Spleen-associated adipose tissue lipids from wild-type Wuzhishan pigs (negative-ion LC-MS)

Fat attached to the spleen was dissected from adult female Wuzhishan minipigs after fasting. These wild-type animals were controls for pigs lacking apolipoprotein E and the LDL receptor, which clear lipoprotein remnants and LDL from blood. Lipids were profiled by C30 reversed-phase LC-MS in negative-ion mode.

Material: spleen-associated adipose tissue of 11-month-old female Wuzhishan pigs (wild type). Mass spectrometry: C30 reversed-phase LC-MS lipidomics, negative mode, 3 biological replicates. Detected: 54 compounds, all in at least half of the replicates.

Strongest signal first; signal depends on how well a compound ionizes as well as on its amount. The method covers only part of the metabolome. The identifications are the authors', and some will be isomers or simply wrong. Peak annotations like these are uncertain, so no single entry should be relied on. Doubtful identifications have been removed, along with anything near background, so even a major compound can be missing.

- Oleic acid
- TG 18:0_18:1_18:1
- Stearic acid
- Arachidonic acid
- Docosapentaenoic acid
- FA 20:2
- Palmitic acid
- Cer 18:1;O2/24:0
- LPC 18:2
- Cer 18:1;O2/16:0
- LPE 20:4
- MG 18:0
- Gondoic acid
- Cer 18:1;O2/18:0
- PE P-18:1/22:6
- Adrenic acid
- Cer 18:1;O2/22:0
- MG 16:0
- Cer 18:1;O2/23:0
- CL 18:2_18:2_18:2_18:2
- DG 18:1_18:1
- PE P-18:0/20:5
- DG 16:0_18:0
- Cholesterol sulfate
- LPC 18:1
- LPE 18:1
- DG 16:1_18:1
- Cer 18:1;O2/20:0
- LPC 20:4
- DG 18:1_18:2
- Gb3 18:1;O2/16:0
- DG 18:0_18:1
- HexCer 18:1;O2/16:0
- PE P-18:0_20:4
- Cer 18:0;O2/16:0
- DG 18:0_18:0
- PE P-18:0/22:6
- Palmitoleic acid
- Dihomo-gamma-linolenic acid
- PE 16:0_22:6
- Cer 18:0;O2/22:0
- LPE P-16:0
- PS 18:1_22:6
- LPI 20:4
- LPC 20:3
- LPE 22:4
- PE P-16:0/16:1
- Docosahexaenoic acid
- LPE 16:0
- FA 24:1
- Myristic acid
- LPC 22:5
- Behenic acid
- Palmitoylethanolamide

Stearic acid ranks second among free acids, ahead of arachidonic acid, and long-chain ceramides are well represented. Tetralinoleoyl cardiolipin, the main mitochondrial cardiolipin species, is also detected. Depot fat near the spleen may carry some blood, and negative-mode intensities favour free acids over triacylglycerols.